# PC 42:9

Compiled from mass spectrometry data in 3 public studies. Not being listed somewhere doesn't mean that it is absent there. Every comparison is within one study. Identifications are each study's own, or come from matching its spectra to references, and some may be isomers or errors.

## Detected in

  liver (Mus musculus) — 1 study
  heart (Mus musculus) — 1 study
  ovary (Mytilus edulis) — 1 study
  testis (Mytilus edulis) — 1 study

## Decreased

  liver of female mice fed a high-fat, high-fructose, cholesterol-rich diet | hepatocyte PGC-1α4 overexpression vs Alb-Cre control, females on MASLD diet | 2.3× (n=10)
  liver of male mice fed a high-fat, high-fructose, cholesterol-rich diet | hepatocyte PGC-1α4 overexpression vs Alb-Cre control, males on MASLD diet | 2.3× (n=11)